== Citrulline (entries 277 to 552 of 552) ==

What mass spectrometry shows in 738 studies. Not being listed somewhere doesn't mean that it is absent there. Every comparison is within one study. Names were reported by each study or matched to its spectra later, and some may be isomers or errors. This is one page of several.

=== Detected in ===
- feces (Mus musculus with Chlamydia muridarum) | 1 study
- femur (Mus musculus) | 1 study
- heart left ventricle (Mus musculus) | 1 study
- eosinophils (Mus musculus) | 1 study
- feces (Mus musculus with Rhizopus microsporus) | 1 study
- mammary tumor (Mus musculus) | 1 study
- jejunum (Mus musculus) | 1 study
- frontal lobe (Mus musculus) | 1 study
- feces (Mus musculus with Limosilactobacillus fermentum) | 1 study
- 4T1 tumor (Mus musculus) | 1 study
- MSIE cells (Mus musculus) | 1 study
- feces (Mus musculus with Saccharomyces boulardii) | 1 study
- MC3T3-E1 cells (Mus musculus) | 1 study
- intestine (Mus musculus) | 1 study
- left ventricle (Mus musculus) | 1 study
- colorectal tumor (Mus musculus) | 1 study
- subcutaneous adipose tissue (Mus musculus) | 1 study
- colonic contents (Mus musculus) | 1 study
- J2 macrophages (Mus musculus) | 1 study
- J2 macrophages (Mus musculus with Cowpox virus) | 1 study
- gut contents (Mus musculus) | 1 study
- intestinal contents (Mus musculus with Escherichia coli) | 1 study
- stomach (Mus musculus) | 1 study
- small intestinal content (Mus musculus) | 1 study
- epididymal white adipose tissue (Mus musculus) | 1 study
- skeletal muscle (Mus musculus) | 1 study
- visceral white adipose tissue (Mus musculus) | 1 study
- urine (Mus musculus) | 1 study
- embryonic stem cells (Mus musculus) | 1 study
- prostate (Mus musculus) | 1 study
- placenta (Mus musculus) | 1 study
- fetal serum (Mus musculus) | 1 study
- Th1 cells (Mus musculus) | 1 study
- entorhinal cortex (Mus musculus) | 1 study
- primary visual cortex (Mus musculus) | 1 study
- embryonic fibroblasts (Mus musculus) | 1 study
- peritoneal macrophages (Mus musculus) | 1 study
- renal cortex (Mus musculus) | 1 study
- renal medulla (Mus musculus) | 1 study
- striatum (Mus musculus) | 1 study
- articular cartilage (Mus musculus) | 1 study
- testis (Mus musculus) | 1 study
- Hoxb8-ER immortalized myeloid progenitors (Mus musculus) | 1 study
- cultured cells (Mycobacterium tuberculosis) | 1 study
- leaf (Nicotiana tabacum) | 1 study
- cultured cells (Nostoc sp.) | 1 study
- blood serum (Oreochromis niloticus) | 1 study
- blood plasma (Oryctolagus cuniculus) | 1 study
- longissimus dorsi muscle (Oryctolagus cuniculus) | 1 study
- abdominal aorta (Oryctolagus cuniculus) | 1 study
- rumen fluid (Ovis aries) | 1 study
- colonic contents (Ovis aries) | 1 study
- feces (Ovis aries) | 1 study
- rumen contents (Ovis aries) | 1 study
- milk (Ovis aries) | 1 study
- feces (Panthera tigris altaica) | 1 study
- rhizome (Paris fargesii) | 1 study
- rhizome (Paris forrestii) | 1 study
- rhizome (Paris polyphylla) | 1 study
- rhizome (Paris polyphylla var. yunnanensis) | 1 study
- gill (Penaeus vannamei) | 1 study
- mycelium (Penicillium italicum) | 1 study
- hemolymph (Plagiodera versicolora) | 1 study
- fruiting body (Pleurotus geesteranus) | 1 study
- root (Populus tremula × Populus tremuloides) | 1 study
- root (Prunus mume with Prunus persica) | 1 study
- root (Prunus mume) | 1 study
- stem (Prunus mume) | 1 study
- stem (Prunus mume with Prunus persica) | 1 study
- cultured cells (Pseudomonas aeruginosa) | 1 study
- cultured cells (Pseudomonas protegens) | 1 study
- colon (Rattus norvegicus) | 1 study
- kidney (Rattus norvegicus) | 1 study
- myocardium (Rattus norvegicus) | 1 study
- trigeminal nucleus caudalis (Rattus norvegicus) | 1 study
- urine (Rattus norvegicus) | 1 study
- left ventricle (Rattus norvegicus) | 1 study
- INS-1 cells (Rattus norvegicus) | 1 study
- NRK-49F cells (Rattus norvegicus) | 1 study
- feces (Rhinolophus ferrumequinum) | 1 study
- thallus (Riccia bifurca) | 1 study
- thallus (Riccia gothica) | 1 study
- cultured cells (Saccharomyces cerevisiae) | 1 study
- bark (Salix integra) | 1 study
- bark (Salix miyabeana) | 1 study
- bark (Salix × jiangsuensis) | 1 study
- intestine (Seriola dumerili) | 1 study
- intestinal contents (Siniperca chuatsi) | 1 study
- tuber (Solanum tuberosum) | 1 study
- leaf (Solanum tuberosum) | 1 study
- seed (Sorghum bicolor) | 1 study
- cultured cells (Streptococcus pneumoniae) | 1 study
- cultured cells (Streptomyces clavuligerus) | 1 study
- cultured cells (Streptomyces virginiae) | 1 study
- oocytes (Sus scrofa) | 1 study
- biceps femoris muscle (Sus scrofa) | 1 study
- cecal content (Sus scrofa) | 1 study
- endometrium (Sus scrofa) | 1 study
- colon contents (Sus scrofa) | 1 study
- placenta (Sus scrofa) | 1 study
- milk (Sus scrofa) | 1 study
- liver (Sus scrofa) | 1 study
- heart (Sus scrofa) | 1 study
- immature Sertoli cells (Sus scrofa) | 1 study
- cultured cells (Synechococcus sp.) | 1 study
- pupa (Telenomus remus) | 1 study
- cultured cells (Tetraselmis chuii) | 1 study
- feces (Trachemys scripta elegans) | 1 study
- bloodstream form (Trypanosoma brucei) | 1 study
- leaf (Vitis vinifera) | 1 study
- leaf (Zea mays) | 1 study
- fermented mung bean sour liquid (microbial community with Vigna radiata) | 1 study
- compost (microbial community) | 1 study
- enrichment culture (microbial community) | 1 study
- anammox biofilm (microbial community) | 1 study
- facial skin (microbial community with Mus musculus) | 1 study
- compost (microbial community with Agaricus bisporus) | 1 study
- fermented vegetable (microbial community with Brassica napus with Allium chrysanthum) | 1 study
- supragingival dental plaque (microbial community with Homo sapiens) | 1 study
- hindgut (microbial community with Bombus terrestris) | 1 study

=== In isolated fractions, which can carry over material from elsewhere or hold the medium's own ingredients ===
- cultured cells, culture medium (Akkermansia muciniphila) | 1 study
- cultured cells, extracellular vesicles (Alicyclobacillus acidoterrestris) | 1 study
- cell suspension culture, soluble fraction (Arabidopsis thaliana) | 1 study
- cultured cells, culture medium (Aspergillus fumigatus) | 1 study
- cultured cells, extracellular vesicles (Bacillus subtilis) | 1 study
- cultured cells, culture medium (Bacillus subtilis) | 1 study
- duodenum, mucus (Camelus bactrianus) | 1 study
- jejunum, mucus (Camelus bactrianus) | 1 study
- ileum, mucus (Camelus bactrianus) | 1 study
- cultured cells, culture medium (Enterococcus faecalis) | 1 study
- cultured cells, culture medium (Enterococcus faecium) | 1 study
- cultured cells, culture medium (Escherichia coli) | 1 study
- seawater, dissolved metabolites (Gorgonia ventalina) | 1 study
- gastric cancer organoids, culture medium (Homo sapiens) | 1 study
- Caco-2 cells, culture medium (Homo sapiens) | 1 study
- red blood cells, erythrocytes (Homo sapiens) | 1 study
- hepatocytes, culture medium (Homo sapiens) | 1 study
- cultured cells, culture medium (Lacticaseibacillus rhamnosus) | 1 study
- cultured cells, culture medium (Lactobacillus crispatus) | 1 study
- cultured cells, culture medium (Limosilactobacillus fermentum) | 1 study
- bone marrow, blood plasma (Macaca mulatta with Plasmodium knowlesi) | 1 study
- cultured cells, culture medium (Morganella morganii) | 1 study
- proximal colon, mucus (Mus musculus) | 1 study
- mid colon, mucus (Mus musculus) | 1 study
- MSIE cells, culture medium (Mus musculus) | 1 study
- adipocytes differentiated from stromal vascular cells, culture medium (Mus musculus) | 1 study
- root, root exudates (Musa acuminata) | 1 study
- seawater, dissolved metabolites (Plexaura homomalla) | 1 study
- cultured cells, culture medium (Proteus mirabilis) | 1 study
- cultured cells, culture medium (Providencia stuartii) | 1 study
- seawater, dissolved metabolites (Pseudodiploria strigosa) | 1 study
- cultured cells, culture medium (Saccharomyces cerevisiae) | 1 study
- cultured cells, culture medium (Saccharomyces cerevisiae with Weissella confusa) | 1 study
- seawater, dissolved metabolites (Siderastrea siderea) | 1 study
- cultured cells, culture medium (Staphylococcus aureus) | 1 study
- cultured cells, culture medium (Streptomyces sp. HU2014) | 1 study
- cultured cells, culture medium (Trypanosoma congolense) | 1 study
- culture medium (Trypanosoma congolense) | 1 study
- cultured cells, culture medium (Weissella confusa) | 1 study
- seawater, dissolved fraction (microbial community) | 1 study
- synthetic bacterial community culture, culture medium (microbial community) | 1 study
- sponge-associated seawater, dissolved organic matter (microbial community with Ircinia strobilina) | 1 study
- seawater, dissolved metabolites (microbial community) | 1 study
- biological soil crust, soil water (microbial community) | 1 study
- coral reef seawater, dissolved organic matter (microbial community) | 1 study

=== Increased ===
- surgically resected human ascending aorta tissue; thoracic aortic aneurysm vs non-diseased aorta: 2.2× (n=21)
- blood plasma of adult female C57BL/6 mice; adenine-induced chronic kidney disease (0.2% adenine diet, 6 weeks) vs normal diet: 2.8× (n=6)
- blood plasma of overweight women with prediabetes; 50 g whey protein vs water drink, 120 min after drinking: 1.9× (n=23)
- blood serum of adults; anemia of chronic renal failure vs healthy controls: 2.2× (n=20)
- blood serum of male mice on a 60% high-fat diet; ApcMin/+ vs wild type, both on a high-fat diet: 2.6× (n=6)
- human serum; chronic kidney disease vs healthy: 1.8× (n=9)
- blood serum of Sprague Dawley rats; doxorubicin-induced heart failure vs healthy control: 1.9× (n=8)
- bone marrow-derived macrophages from male C57BL/6 mice, differentiated with L929-conditioned medium; LPS (6 h) vs none, both IFN-γ-primed: 3.6× (n=4)
- bone marrow-derived macrophages from male C57BL/6 mice, differentiated with L929-conditioned medium; IFN-γ priming vs none, both LPS-stimulated: 4.1× (n=4)
- bone marrow-derived macrophages from male C57BL/6 mice, differentiated with L929-conditioned medium; LPS (6 h) vs unstimulated: 2.5× (n=4)
- bone marrow-derived macrophages from male C57BL/6 mice, differentiated with L929-conditioned medium; immune complexes plus LPS vs immune complexes alone: 2.9× (n=4)
- brain tissue (cortex, hippocampus and thalamus) of male C57BL/6J mice; stroke ipsilateral vs sham, 1 day: 1.5× (n=6)
- human Calu-3 lung adenocarcinoma cells; 10 µM niclosamide vs DMSO vehicle, both SARS-CoV-2-infected (24 h): 1.5× (n=4)
- Corynebacterium glutamicum cells grown in CGXII medium to mid-exponential phase; L-arginine-producing strain ATCC 21831 vs type strain ATCC 13032: 1.9× (n=4)
- conditioned MRS culture medium of Limosilactobacillus fermentum strain M5e grown anaerobically; 6400 µmol/L uric acid (48 h) vs plain MRS medium: 2.1× (n=3)
- enterotoxigenic Escherichia coli (ETEC) cells grown 18 h in LB medium; phage-resistant mutant WRP vs wild type: 1.7× (n=6)
- cells of the halotolerant microalga Chlorella sp. AMC-2 grown in synthetic aquaculture wastewater with 100 µg/L norfloxacin; 15 ppt vs 1 ppt salinity, both with 100 µg/L norfloxacin: 4.3× (n=3)
- culture supernatant of Saccharomyces cerevisiae F23; Weissella confusa-conditioned medium vs fresh YPDM: 14× (n=3)
- LB broth culture supernatant for Sphingomonas paucimobilis; Sphingomonas paucimobilis-conditioned vs uninoculated LB medium: 1.9× (n=3)
- Streptococcus pneumoniae D39 cells grown in chemically defined medium; manganese stress vs untreated: 1.5× (n=6)
- Streptococcus pneumoniae D39 cells grown in chemically defined medium; spxB lctO double mutant vs wild type: 4.8× (n=6)
- Escherichia coli K-12 cells grown in shake flasks; fumarate vs glucose as carbon source: 2.9× (n=3)
- Escherichia coli K-12 cells grown in shake flasks; succinate vs glucose as carbon source: 2.4× (n=3)
- Staphylococcus aureus RN4220 cells grown 5 h in basic medium; micrococcin P1 plasmid pD4-19 vs plasmid-free: 3.1× (n=3)
- cultures of the diatom Thalassiosira pseudonana CCMP1335; saturating light vs low light, both cobalamin replete: 1.8× (n=3)
- cells of the diatom Navicula (Fistulifera) pelliculosa CCMP 543 filtered from exponential-phase cultures; cobalamin limitation vs cobalamin replete, both at saturating light: 2.2× (n=3)
- Pseudomonas protegens cells grown in NB medium with 400 mM NaCl to early log phase; algU mutant vs wild type, both under 400 mM NaCl hyperosmotic stress: 4.8× (n=6)
- feces of female C57BL/6J mice; live vs heat-inactivated oral C. muridarum, day 7: 3.8× (n=6)
- feces of human infants at risk of allergy; 12 months vs 6 months, vaginally delivered non-allergic infants: 3.5× (n=39)
- feces of male C57BL/6 mice; doxorubicin (5 mg/kg weekly, 5 weeks) vs saline: 2.8× (n=8)
- feces of gnotobiotic C57BL/6J mice; bacterial colonization vs germ-free, at 9 weeks: 1.9× (n=4)
- feces of gnotobiotic C57BL/6J mice; bacteria plus yeast colonization vs germ-free, at 9 weeks: 2.1× (n=4)
- feces of gnotobiotic C57BL/6J mice; bacteria plus yeasts vs yeasts alone, at 4 weeks: 7.4× (n=3)
- feces of 12-day-old Ross 308 broiler chickens; delayed placement (24 h) vs direct placement, Ross 308 chicks: 3.2× (n=11)
- human feces; inflammatory bowel disease vs healthy controls: 2.4× (n=43)
- mung bean sour liquid, a traditionally fermented food; 12 h vs 1 h of fermentation: 1.9× (n=6)
- mung bean sour liquid, a traditionally fermented food; 24 h vs 1 h of fermentation: 2.1× (n=6)
- Huang Suan fermented vegetable made from young rapeseed pods and Allium chrysanthum; fermentation day 5 vs day 0: 6.1× (n=3)
- Huang Suan fermented vegetable made from young rapeseed pods and Allium chrysanthum; fermentation day 10 vs day 0: 6.5× (n=3)
- Huang Suan fermented vegetable made from young rapeseed pods and Allium chrysanthum; fermentation day 15 vs day 0: 13× (n=3)
- Huang Suan fermented vegetable made from young rapeseed pods and Allium chrysanthum; fermentation day 20 vs day 0: 6× (n=3)
- hippocampus of male C57BL/6J mice; Semen Cuscutae flavonoids 120 mg/kg daily vs saline, both under chronic unpredictable mild stress: 1.5× (n=6)
- Hoxb8-ER conditionally immortalized granulocyte-monocyte progenitor (GMP) clones from mouse bone marrow, grown with SCF; Sox4 overexpression vs control: 5.2× (n=3)
- human HSC-3 oral squamous cell carcinoma cells; glucose deprivation (14 h) vs high glucose: 1.8× (n=5)
- Ixodes scapularis ISE6 embryonic cells; Borrelia burgdorferi infection (1 h) vs uninfected: 4.8× (n=4)
- kidney of adult male C57BL/6 mice; unilateral ischemia-reperfusion vs sham surgery (day 10): 2.1× (n=4)
- left kidneys of male C57BL/6J mice; unilateral ureteral obstruction (14 days) vs sham, proximal tubule Insig1 knockout: 1.6× (n=5)
- leaves of 2-month-old greenhouse-grown Amaranthus caudatus plants; cultivar Emerald Tassels vs Coral Fountain: 2.2× (n=3)
- leaves of 5-week-old Arabidopsis thaliana plants (Col-0 background); med25 mutant vs wild type, both 72 h after P. syringae infection: 3.7× (n=4)
- liver of young male C57BL/6J mice; modified 30% cellulose fiber diet vs regular diet: 5.6× (n=5)
- liver tissue of mice with MAFLD-associated hepatocellular carcinoma; intermittent fasting vs control: 2.8× (n=5)
- human OVCAR-8 ovarian carcinoma cells; MMD knockout vs non-targeting control: 1.8× (n=3)
- thioglycolate-elicited peritoneal macrophages of mice, adherence-purified in culture; M1 polarization with LPS ± IFN-γ (12 h) vs unpolarized: 6.2× (n=6)
- thioglycolate-elicited peritoneal macrophages of mice, adherence-purified in culture; M1 polarization with LPS ± IFN-γ (12 h) vs unpolarized, both after GABA: 3.9× (n=6)
- mouse RAW 264.7 macrophage cells; LPS (1 µg/ml, 24 h) vs vehicle: 3× (n=7)
- roots of potted hybrid aspen (Populus tremula × P. tremuloides) plants; prolonged 150 mM NaCl vs water, lhy-10 RNAi line: 4.3× (n=4)
- roots of potted hybrid aspen (Populus tremula × P. tremuloides) plants; prolonged 150 mM NaCl vs water, prr7-5 RNAi line: 3.2× (n=4)
- mature grains of Amaranthus caudatus; cultivar Emerald Tassels vs Coral Fountain: 1.8× (n=3)
- seeds of Glycine max at early maturity (70 days); high-protein low-oil substitution line vs Suinong14: 1.5× (n=5)
- human urine; chronic kidney disease vs healthy: 12× (n=9)
- urine of Sprague-Dawley rats; cigarette smoke exposure vs none, 2 weeks: 6× (n=10)
- urine of Sprague-Dawley rats; cigarette smoke exposure vs none, 4 weeks: 1.6× (n=10)
- whole young adult Caenorhabditis elegans; sin-3 mutant vs wild type: 2.5× (n=7)

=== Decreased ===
- serum-free medium conditioned for 24 h on white adipocytes differentiated in culture from adipose stromal vascular cells of C57BL/6J mice; forskolin (1 µM, days 5–6 of differentiation) vs untreated: 1.6× (n=3)
- human EDTA blood plasma from adults in HLA-identical sibling stem cell transplant pairs; acute GVHD onset vs no GVHD (day 90), allogeneic stem cell transplant recipients: 1.5× (n=26)
- human EDTA blood plasma from adults in HLA-identical sibling stem cell transplant pairs; transplant recipients at acute GVHD onset vs healthy sibling donors: 2× (n=26)
- blood serum of male C57BL/6 mice; A. muciniphila and L. johnsonii extracellular vesicles vs none, both with ochratoxin A: 1.7× (n=6)
- serum of male C57BL/6 mice; intratracheal LPS (8 h) vs saline: 1.6× (n=5)
- serum of Sprague-Dawley rats; podophyllotoxin (20 mg/kg/day) vs control: 4.8× (n=7)
- blood serum of Sprague Dawley rats; high-dose shengxian decoction vs untreated, both with doxorubicin-induced heart failure: 1.7× (n=8)
- human blood serum; acute phase vs recovery phase of severe COVID-19: 2× (n=33)
- human ciPTEC-14.4 conditionally immortalized proximal tubule epithelial cells; serum-free medium (24 h) vs serum-containing medium: 3.1× (n=6)
- colorectal tumours of AOM/DSS-treated female C57BL/6J mice; Peptostreptococcus stomatis vs no bacterial intervention: 1.5× (n=3)
- Auxenochlorella pyrenoidosa cells from 60-day co-cultures with lake-water bacteria; low florfenicol vs none, both with PLA microplastics: 86× (n=3)
- cultured cells of the raphidophyte Heterosigma akashiwo CCMP2393; nitrogen stress vs nutrient replete: 2.7× (n=3)
- cells of Klebsiella pneumoniae clinical isolate AJ218; pooled human serum (2 h) vs RPMI 1640 medium, strain AJ218: 3.5× (n=6)
- Staphylococcus aureus RN4220 cells grown 5 h in basic medium; adapted citZ mutant vs initial transformant, both carrying pD4-19: 1.8× (n=3)
- wild-type Schizosaccharomyces pombe 972 h- cells grown in EMM2 medium; 30 min nitrogen starvation vs before starvation: 3.4× (n=3)
- wild-type Schizosaccharomyces pombe 972 h- cells grown in EMM2 medium; 60 min nitrogen starvation vs before starvation: 18× (n=3)
- cultures of the diatom Thalassiosira pseudonana CCMP1335; cobalamin limitation vs cobalamin replete, both under saturating light: 2× (n=3)
- cells of the diatom Navicula (Fistulifera) pelliculosa CCMP 543 filtered from exponential-phase cultures; saturating light vs low light, both cobalamin replete: 2× (n=3)
- feces of mice; cefoperazone in drinking water vs clean water: 4.7× (n=5)
- feces of mice; non-absorbable antibiotics vs saline, both after total lung irradiation: 1.8× (n=6)
- feces of Collaborative Cross mice; 8 weeks after transfer to LBNL (LBNL chow) vs at UNC (UNC chow): 3.5× (n=48)
- feces of male BALB/c mice; paeonol 50 mg/kg vs vehicle, both with 3% DSS colitis: 1.8× (n=7)
- feces of Gansu red deer (Cervus elaphus kansuensis); wild vs captive red deer: 2.1× (n=6)
- feces of female C57BL/6J mice; antibiotic treatment vs untreated: 7.7× (n=8)
- hemolymph of third-instar Plagiodera versicolora larvae; Rosenbergiella nectarea mono-colonization vs germ-free: 1.5× (n=3)
- mature loquat (Eriobotrya japonica) honey made by honey bees vs floral nectar of loquat (Eriobotrya japonica); loquat honey vs loquat nectar: 4.6× (n=3)
- rat INS-1 pancreatic beta-cells; arginine-free medium (24 h) vs normal medium: 87× (n=6)
- immortalized mouse J2 macrophages; cowpox virus infection (MOI 0.5, 24 h) vs uninfected: 2.6× (n=6)
- jejunum of yak calves; ETEC challenge vs unchallenged control: 2.2× (n=8)
- leaves of 2-month-old greenhouse-grown Amaranthus cruentus plants; cultivar Hopi Red Dye vs Golden Giant: 2.9× (n=3)
- leaves of 5-week-old Arabidopsis thaliana plants (Col-0 background); P. syringae DC3000 vs mock (72 h), wild type Col-0: 3.1× (n=4)
- leaves of 5-week-old Arabidopsis thaliana plants (Col-0 background); P. syringae DC3000 vs mock (72 h), med16 mutant: 3.7× (n=4)
- leaves of 5-week-old Arabidopsis thaliana plants (Col-0 background); P. syringae DC3000 vs mock (24 h), med18 mutant: 1.6× (n=4)
- leaves of 5-week-old Arabidopsis thaliana plants (Col-0 background); P. syringae DC3000 vs mock (72 h), med18 mutant: 4.7× (n=4); this study has 2 more such comparisons
- lyophilized dairy products made from cow's milk; yogurt (fermented) vs non-fermented milk: 15× (n=5)
- thioglycollate-elicited peritoneal macrophages from C57BL/6 mice; antibody staining plus FACS sorting vs direct pelleting: 3.5× (n=5)
- roots of Cucurbita pepo cv. Xinhu 105 seedlings; 200 mM NaCl vs water (1 day): 4.6× (n=3)
- developing grains of Sorghum bicolor 32 days after flowering; glutinous cultivar GJH1 vs non-glutinous cultivar BTx623: 5.1× (n=3)
- seeds of Glycine max at early maturity (70 days); low-protein high-oil substitution line vs Suinong14: 2× (n=6)
- whole 11-day-old Arabidopsis thaliana Col-0 seedlings grown on agar plates; heat 45 °C for 5 h vs unstressed control: 3.5× (n=3)
- whole 11-day-old Arabidopsis thaliana Col-0 seedlings grown on agar plates; primed heat (38 °C then 45 °C) vs unstressed control: 6× (n=3)
- whole 11-day-old Arabidopsis thaliana Col-0 seedlings grown on agar plates; 2-day recovery after heat vs unstressed control: 9.8× (n=3)
- skin biopsies from the lower leg of older human adults; acute wound edge day 1 vs unwounded skin: 1.7× (n=13)
- skin biopsies from the lower leg of older human adults; acute wound edge day 7 vs unwounded skin: 2.3× (n=13)
- skin biopsies from the lower leg of older human adults; chronic venous ulcer edge vs unwounded skin: 5.3× (n=9)
- Giardia duodenalis trophozoites; Giardiavirus-infected vs GLV-free WB trophozoites: 2.5× (n=3)

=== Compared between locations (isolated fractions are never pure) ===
- Mus musculus; colonic vs duodenal contents, control mice: 2.5× higher (n=6)
- Mus musculus; liver vs dorsal skin, both after ethanol alone: 4.3× lower (n=3)